## Spent-medium metabolites of uninduced mouse mammary organoids after 5 h of DMSO vehicle

Mammary epithelial organoids from TetO-cMYC/TetO-Neu/MMTV-rtTA mice that were never given doxycycline, and so carry silent MYC and Neu transgenes, were incubated for 5 hours with DMSO. This was the vehicle control for experiments with 3-bromopyruvate, an alkylating glycolysis inhibitor. Spent medium was then analysed by targeted GC-MS.

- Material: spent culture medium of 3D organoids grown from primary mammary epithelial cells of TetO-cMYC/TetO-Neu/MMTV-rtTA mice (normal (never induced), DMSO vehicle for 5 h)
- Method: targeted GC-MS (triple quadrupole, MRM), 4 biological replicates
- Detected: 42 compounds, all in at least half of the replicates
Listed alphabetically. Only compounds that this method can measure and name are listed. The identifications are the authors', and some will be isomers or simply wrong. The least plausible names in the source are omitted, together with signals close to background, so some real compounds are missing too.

- Adenine
- Alanine
- Asparagine
- Aspartic acid
- beta-Alanine
- Citric acid
- Cysteine
- Fructose
- Fumaric acid
- Glucose
- Glutamic acid
- Glutamine
- Glycerol
- Glycine
- Hydroxyproline
- Hypotaurine
- Isoleucine
- Lactic acid
- Leucine
- Lysine
- Malic acid
- Methionine
- myo-Inositol
- Oleic acid
- Ornithine
- Palmitic acid
- Pantothenic acid
- Phenylalanine
- Proline
- Putrescine
- Pyroglutamic acid
- Pyruvic acid
- Serine
- Stearic acid
- Succinic acid
- Taurine
- Threonine
- Tryptophan
- Tyrosine
- Uracil
- Urea
- Valine

Most of the detected compounds, including glucose, fructose and the amino acids, are medium ingredients or common exchange products, and lactic acid reflects glycolytic release. Pyroglutamic acid can form from glutamine or glutamate during sample preparation and derivatisation for GC-MS, so it may not be a true cell product.